## 3-Phosphoglyceric acid (entries 1 to 163 of 326)

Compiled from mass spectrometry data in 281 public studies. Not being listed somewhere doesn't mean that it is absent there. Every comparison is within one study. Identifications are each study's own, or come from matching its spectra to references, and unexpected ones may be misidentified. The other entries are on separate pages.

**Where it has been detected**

liver (Mus musculus); 18 studies
blood plasma (Homo sapiens); 15 studies
blood serum (Mus musculus); 8 studies
brain (Mus musculus); 5 studies
blood plasma (Mus musculus); 4 studies
cultured cells (Staphylococcus aureus); 4 studies
cultured cells (Chlamydomonas reinhardtii); 3 studies
cultured cells (Escherichia coli); 3 studies
urine (Homo sapiens); 3 studies
feces (Mus musculus); 3 studies
hippocampus (Mus musculus); 3 studies
gastrocnemius muscle (Mus musculus); 3 studies
heart (Mus musculus); 3 studies
bone marrow-derived macrophages (Mus musculus); 3 studies
liver (Rattus norvegicus); 3 studies
cultured cells (Salmonella enterica); 3 studies
milk (Bos taurus); 2 studies
leaf (Camellia sinensis); 2 studies
cultured cells (Candida albicans); 2 studies
cultured cells (Candida glabrata); 2 studies
head (Drosophila melanogaster); 2 studies
MDA-MB-231 cells (Homo sapiens); 2 studies
red blood cells (Homo sapiens); 2 studies
cultured cells (Klebsiella pneumoniae); 2 studies
bone marrow-derived dendritic cells (Mus musculus); 2 studies
placenta (Mus musculus); 2 studies
kidney (Mus musculus); 2 studies
cerebral cortex (Mus musculus); 2 studies
immortalized bone marrow-derived macrophages (Mus musculus); 2 studies
quadriceps muscle (Mus musculus); 2 studies
longissimus dorsi muscle (Ovis aries); 2 studies
cultured cells (Saccharomyces cerevisiae); 2 studies
cultured cells (Streptococcus pneumoniae); 2 studies
bloodstream form (Trypanosoma brucei); 2 studies
whey (Acetobacter fabarum with Lactococcus lactis with Bos taurus); 1 study
whey (Acetobacter ghanensis with Lactococcus lactis with Bos taurus); 1 study
salivary gland (Aedes aegypti); 1 study
cultured cells (Aeromonas veronii); 1 study
skin (Ahaetulla prasina); 1 study
leaf (Amaranthus caudatus); 1 study
leaf (Amaranthus cruentus); 1 study
leaf (Amaranthus hypochondriacus); 1 study
skin (Anas platyrhynchos); 1 study
embryo (Anopheles gambiae); 1 study
hindgut (Apis mellifera); 1 study
abdomen (Apis mellifera); 1 study
seed (Arabidopsis thaliana); 1 study
mycelium (Aspergillus fumigatus); 1 study
leaf (Avena sativa); 1 study
cultured cells (Bacillus siamensis); 1 study
taproot (Beta vulgaris); 1 study
whole organism (Bombyx mori); 1 study
liver (Bos grunniens); 1 study
jejunum (Bos grunniens); 1 study
jejunum (Bos grunniens with Escherichia coli); 1 study
jejunum (Bos grunniens with Escherichia coli with Pediococcus pentosaceus); 1 study
MDBK cells (Bos taurus); 1 study
colostrum (Bos taurus); 1 study
leaf (Camelina sativa); 1 study
liver (Capra hircus); 1 study
ovary (Capra hircus); 1 study
shoot apical meristem (Carica papaya); 1 study
antler tip mesenchyme (Cervus nippon); 1 study
Vero cells (Chlorocebus aethiops); 1 study
cultured cells (Chromochloris zofingiensis); 1 study
cultured cells (Comamonas testosteroni); 1 study
sperm (Crassostrea gigas); 1 study
oocytes (Crassostrea gigas); 1 study
CHO cells (Cricetulus griseus); 1 study
larva (Danio rerio); 1 study
mycelium (Diaporthe nobilis with Bacillus velezensis); 1 study
whole body (Drosophila melanogaster); 1 study
muscle (Drosophila melanogaster); 1 study
hepatopancreas (Eriocheir sinensis); 1 study
cultured cells (Euglena gracilis); 1 study
root (Fragaria x ananassa); 1 study
lung (Gallus gallus); 1 study
lung (Gallus gallus with Avian orthoavulavirus 1); 1 study
cecal contents (Gallus gallus); 1 study
breast muscle (Gallus gallus); 1 study
cecum (Gallus gallus); 1 study
trophozoites (Giardia duodenalis); 1 study
trophozoites (Giardia duodenalis with Giardia lamblia virus); 1 study
mycelium (Glomerella cingulata); 1 study
hypocotyl (Glycine max with Rhizoctonia solani); 1 study
seed (Glycine max); 1 study
cultured cells (Hannaella zeae); 1 study
liver (Homo sapiens); 1 study
heart (Homo sapiens); 1 study
iPSC-derived cardiomyocytes (Homo sapiens); 1 study
myometrium (Homo sapiens); 1 study
colorectal tumor (Homo sapiens); 1 study
NCI-H28 cells (Homo sapiens); 1 study
feces (Homo sapiens); 1 study
HCT116 cells (Homo sapiens); 1 study
Huh7 cells (Homo sapiens); 1 study
H1792 cells (Homo sapiens); 1 study
HK-2 cells (Homo sapiens); 1 study
U2OS cells (Homo sapiens); 1 study
HEK293 cells (Homo sapiens); 1 study
diabetic foot ulcer (Homo sapiens with Staphylococcus aureus); 1 study
AGS cells (Homo sapiens); 1 study
colon (Homo sapiens); 1 study
left atrial appendage (Homo sapiens); 1 study
CD14+ monocytes (Homo sapiens); 1 study
skin fibroblasts (Homo sapiens); 1 study
kidney (Homo sapiens); 1 study
Hep3B cells (Homo sapiens); 1 study
podocytes (Homo sapiens); 1 study
SH-SY5Y cells (Homo sapiens); 1 study
A2780/DDP cells (Homo sapiens); 1 study
iPSC-derived neurons (Homo sapiens); 1 study
bronchial epithelial lining fluid (Homo sapiens); 1 study
sputum (Homo sapiens); 1 study
Ramos cells (Homo sapiens); 1 study
saliva (Homo sapiens); 1 study
B cells (Homo sapiens); 1 study
B cells (Homo sapiens with Human gammaherpesvirus 4); 1 study
PC-3M cells (Homo sapiens); 1 study
blood (Homo sapiens); 1 study
Calu-3 cells (Homo sapiens); 1 study
skin (Homo sapiens); 1 study
patient-derived xenograft tumor (Homo sapiens with Mus musculus); 1 study
breast tumor (Homo sapiens); 1 study
leukocytes (Homo sapiens); 1 study
embryonic stem cells (Homo sapiens); 1 study
U-373MG cells (Homo sapiens); 1 study
U-87 MG cells (Homo sapiens); 1 study
SCC13 cells (Homo sapiens); 1 study
MCF-7 cells (Homo sapiens); 1 study
HSC-3 cells (Homo sapiens); 1 study
activated T cells (Homo sapiens); 1 study
skeletal muscle (Homo sapiens); 1 study
small cell lung cancer cells (Homo sapiens); 1 study
Lu-139 xenograft tumor (Homo sapiens with Mus musculus); 1 study
xenograft tumor (Homo sapiens with Mus musculus); 1 study
glioblastoma xenograft (Homo sapiens with Mus musculus); 1 study
nasal mucus (Homo sapiens); 1 study
Jurkat cells (Homo sapiens); 1 study
ascending aorta (Homo sapiens); 1 study
OVCAR-8 cells (Homo sapiens); 1 study
786-O cells (Homo sapiens); 1 study
pancreas (Homo sapiens); 1 study
Panc 10.05 cells (Homo sapiens); 1 study
HepG2 cells (Homo sapiens); 1 study
leaf (Hordeum vulgare); 1 study
ISE6 cells (Ixodes scapularis); 1 study
ISE6 cells (Ixodes scapularis with Anaplasma phagocytophilum); 1 study
ISE6 cells (Ixodes scapularis with Borrelia burgdorferi); 1 study
ISE6 cells (Ixodes scapularis with Rickettsia buchneri); 1 study
mycelium (Kitasatospora aureofaciens); 1 study
cultured cells (Komagataella phaffii); 1 study
fermented milk (Lactococcus lactis with Bos taurus); 1 study
whey (Lactococcus lactis with Bos taurus); 1 study
bud (Lycium barbarum); 1 study
anterior insular cortex (Macaca fascicularis); 1 study
parietal cortex (Macaca fascicularis); 1 study
primary visual cortex (Macaca fascicularis); 1 study
cultured cells (Mesotaenium endlicherianum); 1 study
chondrocytes (Mus musculus); 1 study
enthesis interstitial fluid (Mus musculus); 1 study
sperm (Mus musculus); 1 study
colon contents (Mus musculus); 1 study